== Urinary metabolites of young Kunming mice given deoxynivalenol by gavage ==

Five-week-old Kunming mice of both sexes were given deoxynivalenol (DON) by gavage at 2 mg/kg for three weeks, and their urine was profiled by GC-MS after methoximation and trimethylsilylation. DON is a trichothecene mycotoxin from Fusarium fungi that contaminates cereal grains; it binds the ribosome and blocks protein synthesis. Urine was treated with urease before extraction, so urea is not part of the profile.

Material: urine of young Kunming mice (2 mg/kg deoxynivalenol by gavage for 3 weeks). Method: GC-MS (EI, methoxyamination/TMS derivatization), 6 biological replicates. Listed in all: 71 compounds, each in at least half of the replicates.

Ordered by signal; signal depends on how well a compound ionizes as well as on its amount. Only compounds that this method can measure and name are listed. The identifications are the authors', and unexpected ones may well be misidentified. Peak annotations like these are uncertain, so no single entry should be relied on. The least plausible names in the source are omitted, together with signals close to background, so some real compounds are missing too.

rank	name
1	Lactic acid
2	Phosphate
3	Ketoleucine
4	Threitol
5	Glycolic acid
6	trans-beta-Hydromuconic acid
7	Succinic acid
8	Lyxose
9	Fucose
10	2-Oxoglutaric acid
11	Ribose
12	Aconitic acid
13	Citric acid
14	Glucuronic acid
15	Malic acid
16	Xylitol
17	Phenylpyruvic acid
18	Isocitric acid
19	Glyceric acid
20	Glycerol
21	Galacturonic acid
22	myo-Inositol
23	Mannitol
24	4-Hydroxyphenylacetic acid
25	m-Cresol
26	Benzoic acid
27	Oxalic acid
28	Pyruvic acid
29	Glycine
30	4-Hydroxymandelic acid
31	Gluconic acid
32	Tartronic acid
33	Galactonic acid
34	3-Hydroxyphenylacetic acid
35	Ethanolamine
36	Glucose
37	Threose
38	Gulonolactone
39	N-Acetyltryptophan
40	2-Hydroxybutyric acid
41	3-Hydroxypropionic acid
42	Aminomalonic acid
43	Pimelic acid
44	Sucrose
45	Tyrosol
46	4-Hydroxyphenylpyruvic acid
47	Erythrose
48	Citramalic acid
49	2-Deoxyerythritol
50	4-Hydroxybenzoic acid
51	Threonic acid
52	Indolelactic acid
53	5-Hydroxyindoleacetic acid
54	Ferulic acid
55	Fumaric acid
56	Alanine
57	Desaminotyrosine
58	Phenyllactic acid
59	N-Acetylglutamic acid
60	3,4-Dihydroxyphenylacetic acid
61	Nicotinic acid
62	N-Acetylaspartic acid
63	Hydrocinnamic acid
64	Indole-3-acetic acid
65	N-Acetylleucine
66	3-Hydroxy-3-methylglutaric acid
67	3-(3-Hydroxyphenyl)propanoic acid
68	Galactaric acid
69	Serine
70	N-Acetyl-beta-alanine
71	Linoleic acid

Small organic acids lead the list, including lactate, glycolate and several tricarboxylic acid cycle intermediates (succinate, 2-oxoglutarate, aconitate, citrate, isocitrate and malate), alongside phosphate and ketoleucine, the keto acid of leucine. Aromatic compounds typical of gut-microbial breakdown of dietary phenylalanine, tyrosine and polyphenols, such as 4-hydroxyphenylacetic acid, m-cresol, benzoic acid and hydrocinnamic acid, are also present. The profile comes from DON-treated animals only, with males and females analysed together, so it describes treated urine and not the toxin's effect.